== Saccharomyces cerevisiae F23 culture supernatant versus Weissella confusa AR1038-conditioned YPDM before yeast growth ==

Weissella confusa AR1038, a lactic acid bacterium, was grown in YPDM, a rich medium built on yeast extract, peptone and glucose, and the bacteria were removed by sterile filtration to give a conditioned medium. The yeast Saccharomyces cerevisiae F23 was then grown in this conditioned medium, and the spent supernatant was compared with the conditioned medium before yeast growth. The comparison shows which extracellular metabolites the yeast takes up from, or releases into, a medium already reshaped by the bacterium.

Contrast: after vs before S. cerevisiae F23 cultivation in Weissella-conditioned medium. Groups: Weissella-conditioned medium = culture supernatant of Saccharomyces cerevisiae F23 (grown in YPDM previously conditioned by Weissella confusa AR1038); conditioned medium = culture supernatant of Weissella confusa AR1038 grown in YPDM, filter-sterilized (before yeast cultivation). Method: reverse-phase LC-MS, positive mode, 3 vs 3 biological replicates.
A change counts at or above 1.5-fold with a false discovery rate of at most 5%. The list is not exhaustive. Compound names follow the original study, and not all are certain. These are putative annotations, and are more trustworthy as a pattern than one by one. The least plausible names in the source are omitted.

Of 100 compounds tested, 2 were higher and 29 lower in “Weissella-conditioned medium” than in “conditioned medium”.

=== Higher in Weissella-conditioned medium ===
Arginine	7.2x
Tyr-Leu	2x

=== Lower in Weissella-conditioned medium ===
Adenine	120x
Phe-Val	41x
Val-Trp	29x
Spermidine	28x
Arg-Leu	20x
Leu-Phe	15x
Ala-Arg	15x
Val-Val	10x
Uracil	6.8x
Leu-Ile	6.2x
Leu-Arg	5.9x
Phe-Thr	5.7x
Phe-Pro	5.4x
Ala-Val	5.1x
Asn-Ile	4.5x
Hypoxanthine	4.1x
Pro-Asn	3.1x
Val-Pro	2.8x
Val-Lys	2.8x
Phytosphingosine	2.4x
Leu-Val	2.2x
Tyr-Thr	2.2x
Ala-Leu	2.1x
gamma-Glu-Val	2.1x
Leu-Ser	1.9x
Pro-Met	1.8x
Tyr-Ala	1.8x
Ile-Trp	1.6x
Leu-Thr	1.5x

Most compounds that fall after yeast growth are di-peptides, which likely come from the peptone and yeast extract in the medium, together with the nucleobases adenine, uracil and hypoxanthine and the polyamine spermidine, all of which yeast can import. Arginine is one of the few compounds that is higher after yeast growth. Both samples are spent media, so differences reflect net uptake and release by the yeast rather than its intracellular levels.